Fecal metabolites in mice with chronic DSS colitis compared with healthy mice, negative mode

C57BL/6 mice were given dextran sulfate sodium (DSS) to induce chronic colitis, and fecal pellets were collected on day 31 alongside pellets from untreated mice. DSS damages the colonic epithelium, causing inflammation, bleeding and diarrhoea, and it shifts the gut microbiota. Fecal extracts were surveyed by untargeted reversed-phase LC-MS in negative ion mode.

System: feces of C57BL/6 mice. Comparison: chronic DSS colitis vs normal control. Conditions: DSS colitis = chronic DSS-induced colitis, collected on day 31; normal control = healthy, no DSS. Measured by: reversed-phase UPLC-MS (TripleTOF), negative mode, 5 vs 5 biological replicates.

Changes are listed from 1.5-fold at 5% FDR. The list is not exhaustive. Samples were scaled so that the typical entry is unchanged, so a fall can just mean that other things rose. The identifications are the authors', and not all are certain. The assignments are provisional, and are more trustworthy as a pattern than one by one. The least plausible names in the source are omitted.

Of 89 compounds compared, 2 were higher and 1 lower in “DSS colitis” than in “normal control”.

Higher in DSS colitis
Compound	Factor	Replicates agreeing
Indolelactic acid	28×	5/5
Lactic acid	2.4×	5/5

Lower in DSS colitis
Molecule	Factor	Replicates agreeing
Arachidic acid	2.2×	5/5

Indolelactic acid, a microbial metabolite of tryptophan, rises strongly in colitic feces, and lactic acid is also higher. Arachidic acid is lower. Colitis alters stool water content and transit, so some fecal differences may reflect stool consistency rather than metabolism alone.